== Shoot polar metabolites of Lotus corniculatus var. San Gabriel under gradual NaCl stress ==

Lotus corniculatus (bird's-foot trefoil) is a glycophytic forage legume. Soil-grown seedlings were irrigated with nutrient solution whose NaCl content was raised in 4-day steps to 50, 100 and then 150 mM from day 8, and were compared with unsalted plants after 32 days. Whole shoots (leaves, petioles and stems, pooled from several plants) were extracted, and the polar fraction was profiled by GC-TOF-MS after derivatization.

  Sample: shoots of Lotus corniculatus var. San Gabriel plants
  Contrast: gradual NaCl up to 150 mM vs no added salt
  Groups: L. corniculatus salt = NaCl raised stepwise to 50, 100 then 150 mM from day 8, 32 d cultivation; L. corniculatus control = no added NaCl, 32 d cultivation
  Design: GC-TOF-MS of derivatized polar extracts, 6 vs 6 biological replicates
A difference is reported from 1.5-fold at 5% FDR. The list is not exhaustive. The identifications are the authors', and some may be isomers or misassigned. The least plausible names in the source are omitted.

Of 41 compounds compared, 9 were higher and 7 lower in “L. corniculatus salt” than in “L. corniculatus control”.

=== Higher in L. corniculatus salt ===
Name	Fold	Same direction in
Proline	29×	4/4
Serine	8.8×	6/6
Pinitol	3.8×	6/6
4-O-Methyl-myo-inositol	3.8×	6/6
Gulonic acid	2.3×	6/6
Glycerophosphoglycerol	2.2×	6/6
Sucrose	1.9×	6/6
Trehalose	1.8×	6/6
myo-Inositol	1.6×	6/6

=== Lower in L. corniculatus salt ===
Name	Fold	Same direction in
Malonic acid	5.2×	6/6
2-Isopropylmalic acid	2.4×	6/6
Glutamic acid	2×	6/6
Succinic acid	2×	6/6
Catechin	1.8×	6/6
Orotic acid	1.7×	6/6
beta-Alanine	1.7×	5/6

Proline shows the largest rise; it and the methylated inositols pinitol and 4-O-methyl-myo-inositol (ononitol), which are also higher, are classic compatible solutes that accumulate under osmotic stress. Serine rises strongly as well. Sucrose, trehalose and myo-inositol rise more modestly. Several organic acids, including malonic and succinic acid, fall, as does glutamic acid.